== Metabolites detected in human serum from orthopedic patients with and without periprosthetic joint infection by negative-mode HILIC LC-MS/MS ==

Serum was collected from orthopedic patients, some undergoing revision arthroplasty for periprosthetic joint infection and others without joint infection. Small molecules were extracted with cold methanol–acetonitrile and profiled by untargeted hydrophilic-interaction LC-MS/MS in negative ion mode. Identities were assigned by matching accurate mass and fragmentation spectra against standards and spectral libraries. The list pools both patient groups and records only which compounds were detected, not how much of each.

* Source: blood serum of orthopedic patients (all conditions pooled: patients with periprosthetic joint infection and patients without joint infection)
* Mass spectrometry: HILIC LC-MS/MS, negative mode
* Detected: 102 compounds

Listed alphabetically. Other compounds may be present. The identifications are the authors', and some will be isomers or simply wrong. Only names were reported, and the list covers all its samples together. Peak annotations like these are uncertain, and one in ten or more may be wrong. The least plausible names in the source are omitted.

1,5-Anhydroglucitol; 13-HODE; 2-Aminobutyric acid; 2-Hydroxy-3-methylbutyric acid; 3-Hydroxybutyric acid; 3-Methyl-2-oxobutanoic acid; 4-Hydroxyphenylacetic acid; 5-Acetylamino-6-amino-3-methyluracil; Acesulfame; Acetaminophen sulfate; Acetylglycine; ADP; Allantoin; alpha-Tocopherol; Androstanediol 3-glucuronide; Androsterone sulfate; Arabitol; Arachidonic acid; Azelaic acid; Caprylic acid; Chenodeoxycholic acid; Cholesterol sulfate; Cholic acid; cis-Aconitic acid.
Citric acid; CMPF; Dehydroepiandrosterone sulfate; Deoxycholic acid; gamma-Glu-Gln; Gluconic acid; Glucose; Glucuronic acid; Glutamic acid; Glutamine; Gly-Pro; Gly-Val; Glyceric acid; Glycine; Glycodeoxycholic acid; Glycolic acid; Heptadecanoic acid; Hexadecanedioic acid; Hippuric acid; Hydroxyisocaproic acid; Hydroxyphenyllactic acid; Imidazoleacetic acid; IMP; Indole-3-propionic acid.
Indolelactic acid; Indoxyl sulfate; Inosine; Isoleucine; Isovalerylglycine; Kynurenic acid; Lactic acid; Lauric acid; Leu-Leu; Leu-Phe; Leu-Val; Lithocholic acid 3-sulfate; LPI 18:2; Malic acid; Methionine; myo-Inositol; Myristoleic acid; N-Acetylalanine; N-Acetylmethionine; N4-Acetylcytidine; Orotic acid; p-Cresol glucuronide; p-Cresol sulfate; Palmitoleic acid.
Pantothenic acid; PE 16:0_18:2; PE 16:0_20:4; PE 18:0_20:4; PE 18:0_22:5; PE 18:0_22:6; PE P-16:0/20:4; PE P-16:0/22:6; PE P-18:1_18:1; Pentadecanoic acid; Phe-Pro; Phenylpyruvic acid; Phosphate; PI 16:0_20:3; PI 18:0_20:4; PI 18:0_22:6; Pregnenolone sulfate; Proline; Pseudouridine; Pyroglutamic acid; Pyruvic acid; Serine; SM 32:1;O2; Taurine.
Taurochenodeoxycholic acid; Taurocholic acid; Threonic acid; Uric acid; Valine; Xanthine.

Negative mode favours acidic compounds, and the list includes organic and TCA-cycle acids, free fatty acids, bile acids and their conjugates, sulfated steroids such as DHEA sulfate, and gut-microbial products like indoxyl sulfate, p-cresol sulfate and hippuric acid. Some entries come from outside the body rather than from host metabolism: acetaminophen sulfate reflects analgesic use and acesulfame an artificial sweetener.